# 11-Eicosenoic acid

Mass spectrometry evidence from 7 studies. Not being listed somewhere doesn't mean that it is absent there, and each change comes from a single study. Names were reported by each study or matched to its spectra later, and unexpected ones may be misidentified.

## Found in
  feces (Mus musculus)	3 studies
  hepatopancreas (Eriocheir sinensis)	1 study
  anterior insular cortex (Macaca fascicularis)	1 study
  parietal cortex (Macaca fascicularis)	1 study
  primary visual cortex (Macaca fascicularis)	1 study
  liver (Mus musculus)	1 study
  feces (Sus scrofa)	1 study

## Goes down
  antibiotic treatment vs none, both PRV-infected (2 dpi) [feces of mice]: 3.2-fold (n=4)